# Protein abundance in petals of Arabidopsis thaliana Col-0 stage 15 flowers (rows 1–229 of 14460)

Petals were dissected from stage 15 flowers of Arabidopsis thaliana Col-0 plants grown under continuous light. Arabidopsis petals are white and carry few chloroplasts. Proteins were measured by label-free mass spectrometry, with abundance estimated from iBAQ values.

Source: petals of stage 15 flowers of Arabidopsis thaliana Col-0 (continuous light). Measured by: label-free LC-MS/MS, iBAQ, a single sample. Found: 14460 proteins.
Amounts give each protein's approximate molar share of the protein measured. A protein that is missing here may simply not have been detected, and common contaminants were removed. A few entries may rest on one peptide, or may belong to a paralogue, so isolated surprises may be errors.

Ribulose bisphosphate carboxylase large chain (rbcL): 0.59%; MLP-like protein 423 (MLP423): 0.53%; Leucine-rich repeat-containing N-terminal plant-type domain-containing protein (At3g20820): 0.47%; Non-specific lipid-transfer protein 1 (LTP1): 0.43%; Histone H4 (At1g07660): 0.42%; Aquaporin TIP1-1 (TIP1-1): 0.4%; Protein DUF642 L-GALACTONO-1,4-LACTONE-RESPONSIVE GENE 2 (DGR2): 0.39%; Actin-7 (ACT7): 0.38%; Adenosylhomocysteinase 1 (SAHH1): 0.38%; A1: 0.38%; Xyloglucan endotransglucosylase/hydrolase protein 4 (XTH4): 0.38%; TUBB3: 0.37%; TUBA4: 0.37%; Aquaporin TIP1-2 (TIP1-2): 0.35%; Peroxiredoxin-2B (PRXIIB): 0.35%; Small ribosomal subunit protein eS8z (RPS8A): 0.35%; ATP synthase subunit beta-2, mitochondrial (At5g08690): 0.32%; GDSL esterase/lipase At5g45950 (At5g45950): 0.32%.
MLP-like protein 168 (MLP168): 0.32%; Aquaporin PIP2-7 (PIP2-7): 0.32%; 5-methyltetrahydropteroyltriglutamate--homocysteine methyltransferase 1 (MS1): 0.31%; L-ascorbate peroxidase 1, cytosolic (APX1): 0.31%; Leucine-rich repeat protein FLOR 1 (FLR1): 0.31%; GDSL esterase/lipase At5g33370 (At5g33370): 0.29%; Glyceraldehyde-3-phosphate dehydrogenase GAPC1, cytosolic (GAPC1): 0.29%; Malate dehydrogenase 1, mitochondrial (At1g53240): 0.29%; AT3G62290 protein (At3g62290): 0.27%; Bifunctional enolase 2/transcriptional activator (ENO2): 0.27%; Vegetative storage protein 1 (VSP1): 0.26%; Peptidyl-prolyl cis-trans isomerase CYP18-4 (CYP18-4): 0.26%; Non-specific lipid transfer protein GPI-anchored 6 (LTPG6): 0.25%; Heat shock 70 kDa protein 1 (HSP70-1): 0.25%; Large ribosomal subunit protein uL6z/uL6y (RPL9B): 0.25%; Protein BIIDXI (BDX): 0.25%; Peptidyl-prolyl cis-trans isomerase CYP18-3 (CYP18-3): 0.25%; Fructose-bisphosphate aldolase 8, cytosolic (FBA8): 0.24%.
1-aminocyclopropane-1-carboxylate oxidase 2 (ACO2): 0.24%; Bet v I/Major latex protein domain-containing protein (At4g23670): 0.23%; Adenosine kinase 1 (ADK1): 0.23%; Superoxide dismutase [Cu-Zn] 1 (CSD1): 0.23%; Small ribosomal subunit protein eS17y (RPS17B): 0.23%; Elongation factor 2 (LOS1): 0.23%; Glutathione S-transferase DHAR1, mitochondrial (DHAR1): 0.22%; Ribulose bisphosphate carboxylase small subunit 2B, chloroplastic (RBCS-2B): 0.22%; Peptidyl-prolyl cis-trans isomerase CYP19-1 (CYP19-1): 0.22%; Plastocyanin major isoform, chloroplastic (DRT112): 0.22%; Nitrilase 1 (NIT1): 0.22%; Histone H3.1 (HTR2): 0.21%; Ubiquitin-NEDD8-like protein RUB1 (RUB1): 0.21%; Photosystem II CP47 reaction center protein (psbB): 0.2%; Cytosolic calcium-binding protein 2 (CCaP2): 0.2%; Small ribosomal subunit protein uS2z (RPSaA): 0.2%; At2g10940/F15K19.1 (At2g10940): 0.2%; ADP,ATP carrier protein 1, mitochondrial (AAC1): 0.2%.
Large ribosomal subunit protein uL23y (RPL23AB): 0.2%; Large ribosomal subunit protein uL2x (RPL8C): 0.2%; S-adenosylmethionine synthase 3 (METK3): 0.2%; Histone H2B.6 (H2B): 0.19%; AT3G14040 protein (At3g14040): 0.19%; Malate dehydrogenase 1, cytoplasmic (MDH1): 0.19%; Small ribosomal subunit protein uS15y (RPS13B): 0.19%; Large ribosomal subunit protein eL14y (RPL14B): 0.19%; Small ribosomal subunit protein uS10z/uS10x (RPS20A): 0.19%; Large ribosomal subunit protein uL18z (RPL5A): 0.18%; Cysteine proteinase RD21A (RD21A): 0.18%; V-type proton ATPase subunit B1 (VHA-B1): 0.18%; Heat shock 70 kDa protein BIP2 (BIP2): 0.18%; Mitochondrial outer membrane protein porin 1 (VDAC1): 0.17%; Serine hydroxymethyltransferase 4 (SHM4): 0.17%; Small ribosomal subunit protein eS4y (RPS4B): 0.17%; Large ribosomal subunit protein eL30x (RPL30C): 0.17%; Large ribosomal subunit protein eL15z (RPL15A): 0.17%.
Probable xyloglucan endotransglucosylase/hydrolase protein 7 (XTH7): 0.17%; Plasma membrane-associated cation-binding protein 1 (PCAP1): 0.17%; Aquaporin PIP1-2 (PIP1-2): 0.17%; Triosephosphate isomerase, cytosolic (CTIMC): 0.17%; Probable aquaporin PIP1-5 (PIP1-5): 0.17%; Alpha-xylosidase 1 (XYL1): 0.17%; Large ribosomal subunit protein uL15y (RPL27AB): 0.17%; NAD(P)-binding Rossmann-fold superfamily protein (At3g01980): 0.17%; ATP synthase subunit beta, chloroplastic (atpB): 0.17%; Actin-2 (ACT2): 0.17%; ATP synthase subunit alpha, mitochondrial (At2g07698): 0.16%; Glutaredoxin-C2 (GRXC2): 0.16%; Translationally-controlled tumor protein 1 (TCTP1): 0.16%; Formate dehydrogenase, chloroplastic/mitochondrial (FDH1): 0.16%; Probable histone H2A variant 3 (At1g52740): 0.16%; Beta-D-glucopyranosyl abscisate beta-glucosidase (BGLU18): 0.16%; Large ribosomal subunit protein eL18x (RPL18C): 0.16%; Pathogenesis-related thaumatin superfamily protein (At2g28790): 0.16%.
Heat shock protein 90-2 (HSP90-2): 0.16%; Thioredoxin H3 (TRX3): 0.15%; Large ribosomal subunit protein eL6y (RPL6B): 0.15%; Cytosolic isocitrate dehydrogenase [NADP] (CICDH): 0.15%; Ubiquitin-ribosomal protein eS31y fusion protein (RPS27AB): 0.15%; Photosystem II CP43 reaction center protein (psbC): 0.15%; Flavone 3'-O-methyltransferase 1 (OMT1): 0.15%; Photosystem II D2 protein (psbD): 0.15%; Elongation factor 1-beta 2 (At5g19510): 0.15%; Large ribosomal subunit protein uL5y/uL5x/uL5w (RPL11B): 0.15%; Large ribosomal subunit protein uL24z (RPL26A): 0.15%; Small ribosomal subunit protein eS6y (RPS6B): 0.15%; Photosystem II protein D1 (psbA): 0.15%; VHA-c3: 0.15%; Probable pectate lyase 20 (At5g48900): 0.15%; Elongation factor 1-delta 1 (At1g30230): 0.15%; Expansin-A1 (EXPA1): 0.15%; Small ribosomal subunit protein eS24y (RPS24B): 0.15%.
Myrosinase 2 (TGG2): 0.15%; Large ribosomal subunit protein eL20y (RPL18AB): 0.14%; GTP-binding nuclear protein Ran-1 (RAN1): 0.14%; Large ribosomal subunit protein uL14x/uL14z/uL14y (RPL23A): 0.14%; V-type proton ATPase catalytic subunit A (VHA-A): 0.14%; Mitochondrial outer membrane protein porin 2 (VDAC2): 0.14%; Photosystem I iron-sulfur center (psaC): 0.14%; Oxygen-evolving enhancer protein 1-1, chloroplastic (PSBO1): 0.13%; Phosphoglycerate kinase 3, cytosolic (PGK3): 0.13%; Ribulose bisphosphate carboxylase small subunit 1A, chloroplastic (RBCS-1A): 0.13%; Small ribosomal subunit protein uS17z (RPS11A): 0.13%; Defensin-like protein 2 (PDF2.2): 0.13%; Large ribosomal subunit protein eL28z (RPL28A): 0.13%; Lactoylglutathione lyase GLX1 (GLX1): 0.13%; Expansin-A11 (EXPA11): 0.13%; Mitochondrial outer membrane protein porin 3 (VDAC3): 0.13%; Non-specific lipid transfer protein GPI-anchored 1 (LTPG1): 0.13%; Large ribosomal subunit protein eL43y (RPL37AC): 0.13%.
Large ribosomal subunit protein uL3z (ARP1): 0.13%; ATP synthase subunit alpha, chloroplastic (atpA): 0.13%; 3-ketoacyl-CoA thiolase 2, peroxisomal (PED1): 0.12%; Ribulose bisphosphate carboxylase/oxygenase activase, chloroplastic (RCA): 0.12%; Aspartyl protease family protein At5g10770 (At5g10770): 0.12%; Dehydrin HIRD11 (HIRD11): 0.12%; Defensin-like protein 1 (PDF2.3): 0.12%; ATPase 1, plasma membrane-type (AHA1): 0.12%; Large ribosomal subunit protein eL32z (RPL32A): 0.12%; GDSL esterase/lipase APG (APG): 0.12%; Large ribosomal subunit protein uL4y (RPL4D): 0.12%; Peroxiredoxin-2C (PRXIIC): 0.12%; LHCB1.1: 0.12%; Leucine aminopeptidase 1 (LAP1): 0.12%; Chlorophyll a-b binding protein CP26, chloroplastic (LHCB5): 0.12%; Bet v I/Major latex protein domain-containing protein (At4g23680): 0.12%; Large ribosomal subunit protein uL10y (RPP0B): 0.12%; Photosystem II reaction center protein H (psbH): 0.12%.
Oxygen-evolving enhancer protein 2-1, chloroplastic (PSBP1): 0.11%; Germin-like protein subfamily 3 member 1 (GLP1): 0.11%; Small ribosomal subunit protein uS11x (RPS14C): 0.11%; Probable plastid-lipid-associated protein 2, chloroplastic (PAP2): 0.11%; Large ribosomal subunit protein P3y (RPP3B): 0.11%; Large ribosomal subunit protein eL8y (RPL7AB): 0.11%; Small ribosomal subunit protein uS5x (RPS2C): 0.11%; Peptidase A1 domain-containing protein (At5g07030): 0.11%; Probable peroxygenase 3 (PXG3): 0.11%; Phosphoglycerate kinase 1, chloroplastic (PGK1): 0.11%; Small ribosomal subunit protein uS4z (RPS9B): 0.11%; Profilin-2 (PRF2): 0.11%; V-type proton ATPase subunit E1 (VHA-E1): 0.11%; Small ribosomal subunit protein uS12y (RPS23B): 0.11%; Cell division control protein 48 homolog A (CDC48A): 0.11%; Peptidyl-prolyl cis-trans isomerase FKBP12 (FKBP12): 0.11%; Large ribosomal subunit protein eL13z (RPL13B): 0.11%; Transketolase-1, chloroplastic (TKL-1): 0.11%.
Non-classical arabinogalactan protein 31 (AGP31): 0.11%; Germin-like protein subfamily 2 member 3 (GLP8): 0.11%; Adenine nucleotide alpha hydrolases-like superfamily protein (At2g47710): 0.11%; Fasciclin-like arabinogalactan protein 8 (FLA8): 0.1%; 3-ketoacyl-CoA thiolase 5, peroxisomal (KAT5): 0.1%; Dirigent protein 6 (DIR6): 0.1%; Probable elongation factor 1-gamma 2 (At1g57720): 0.1%; Uncharacterized protein At3g08030 (At3g08030): 0.1%; Superoxide dismutase [Mn] 1, mitochondrial (MSD1): 0.1%; Large ribosomal subunit protein P2z (RPP2A): 0.1%; Aquaporin PIP1-3 (PIP1-3): 0.1%; Monodehydroascorbate reductase 1, peroxisomal (MDAR1): 0.1%; Mitochondrial phosphate carrier protein 3, mitochondrial (MPT3): 0.1%; Large ribosomal subunit protein P2x (RPP2C): 0.1%; Lipoxygenase 2, chloroplastic (LOX2): 0.1%; Ubiquitin-conjugating enzyme E2 10 (UBC10): 0.1%; UDP-arabinopyranose mutase 2 (RGP2): 0.1%; Small ribosomal subunit protein eS7x (RPS7C): 0.1%.
Dehydrin ERD14 (ERD14): 0.1%; ATP synthase subunit d, mitochondrial (At3g52300): 0.1%; Probable mitochondrial-processing peptidase subunit alpha-1, mitochondrial (MPPalpha1): 0.1%; Mitochondrial dicarboxylate/tricarboxylate transporter DTC (DTC): 0.1%; Small ribosomal subunit protein RACK1z (RACK1A): 0.1%; S-adenosylmethionine synthase 4 (METK4): 0.1%; Superoxide dismutase [Cu-Zn] 2, chloroplastic (CSD2): 0.099%; Photosystem II 22 kDa protein, chloroplastic (PSBS): 0.099%; Nodulin-related protein 2 (At1g13930): 0.099%; AT4g30010/F6G3_40 (At4g30010): 0.098%; Small ribosomal subunit protein uS8z/uS8w (RPS15AA): 0.098%; Small ribosomal subunit protein uS13z/uS13y/uS13x (RPS18A): 0.098%; Probable pectate lyase 8 (At3g07010): 0.098%; Polygalacturonase inhibitor 2 (PGIP2): 0.097%; Peroxidase 12 (PER12): 0.097%; Glutamine synthetase cytosolic isozyme 1-3 (GLN1-3): 0.097%; Eukaryotic translation initiation factor 5A-2 (ELF5A-2): 0.097%; NADH--cytochrome b5 reductase 1 (CBR1): 0.096%.
Small ribosomal subunit protein uS9z (RPS16A): 0.095%; Alcohol dehydrogenase class-3 (ADH2): 0.094%; Small ribosomal subunit protein uS7z (RPS5A): 0.094%; Co-chaperone protein p23-1 (P23-1): 0.093%; Large ribosomal subunit protein eL21z/eL21y (RPL21A): 0.091%; Elongation factor Tu, chloroplastic (TUFA): 0.091%; Gamma carbonic anhydrase 2, mitochondrial (GAMMACA2): 0.091%; AT3G44100: 0.09%; Protein disulfide isomerase-like 1-1 (PDIL1-1): 0.09%; BIIDXI-like protein At5g11420 (At5g11420): 0.09%; Pectinesterase PPME1 (PPME1): 0.09%; 1-aminocyclopropane-1-carboxylate oxidase 3 (At1g12010): 0.09%; UDP-glucose 6-dehydrogenase 2 (UGD2): 0.09%; PLAT domain-containing protein 1 (PLAT1): 0.09%; Small ribosomal subunit protein eS26z (RPS26B): 0.09%; UTP--glucose-1-phosphate uridylyltransferase 1 (UGP1): 0.089%; Photosystem I chlorophyll a/b-binding protein 3-1, chloroplastic (LHCA3): 0.089%; Myrosinase-binding protein 2 (F-ATMBP): 0.089%.
Chaperone protein ClpC1, chloroplastic (CLPC1): 0.089%; Methylenetetrahydrofolate reductase (NADH) 1 (MTHFR1): 0.088%; Mediator of RNA polymerase II transcription subunit-like protein, putative (DUF1216) (At3g28980): 0.088%; Phytyl ester synthase 1, chloroplastic (PES1): 0.088%; Succinate dehydrogenase [ubiquinone] flavoprotein subunit 1, mitochondrial (SDH1-1): 0.087%; Large ribosomal subunit protein eL27y (RPL27B): 0.087%; Bifunctional purple acid phosphatase 26 (PAP26): 0.087%; Small ribosomal subunit protein uS3y (RPS3B): 0.087%; Fasciclin-like arabinogalactan protein 1 (FLA1): 0.087%; Pyrophosphate-energized vacuolar membrane proton pump 1 (AVP1): 0.087%; Protein disulfide-isomerase like 2-1 (PDIL2-1): 0.087%; Glycine-rich RNA-binding protein 7 (RBG7): 0.087%; Alpha-L-arabinofuranosidase 1 (ASD1): 0.086%.

Several proteins linked to the cell wall and the cell surface rank high. They include xyloglucan endotransglucosylase XTH4, two GDSL esterases/lipases, the lipid-transfer proteins LTP1 and LTPG6, and the plasma membrane aquaporin PIP2-7. Rubisco large chain is still detected near the top.